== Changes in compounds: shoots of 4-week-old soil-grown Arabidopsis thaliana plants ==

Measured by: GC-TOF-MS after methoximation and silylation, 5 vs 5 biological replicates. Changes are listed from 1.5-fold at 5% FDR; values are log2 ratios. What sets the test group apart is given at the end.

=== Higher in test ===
metabolite,log2_fold_change,q
Raffinose,+4.2,2e-07
Proline,+3.0,0.0002
Fructose,+2.5,0.0006
Galactose,+2.4,7e-05
Glucose,+2.1,0.0004
Isocitric acid,+1.3,0.002
4-Hydroxyproline,+1.2,0.005
Asparagine,+1.1,0.03
Fumaric acid,+1.1,0.005
Histidine,+0.9,0.03
Tryptophan,+0.8,0.007
Glyceric acid,+0.7,0.005
Sucrose,+0.6,0.04

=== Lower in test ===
compound,log2_fold_change,q
Alanine,-0.6,0.03
Spermidine,-0.6,0.0005

The comparison: 6 days of water withholding vs well watered, wild type. Soil-grown Arabidopsis thaliana Col-0 plants were watered to field capacity and then either kept watered or had water withheld. Whole shoots were sampled after six days. Polar metabolites were measured by GC-TOF-MS after methoximation and silylation.

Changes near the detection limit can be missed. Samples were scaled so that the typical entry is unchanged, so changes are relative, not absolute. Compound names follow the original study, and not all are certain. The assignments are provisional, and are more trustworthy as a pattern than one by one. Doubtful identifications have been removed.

Raffinose rises most (about 19-fold), followed by proline (7.8-fold) and the hexoses fructose, galactose and glucose. Isocitric acid, asparagine and fumaric acid show smaller increases, while alanine and spermidine fall modestly.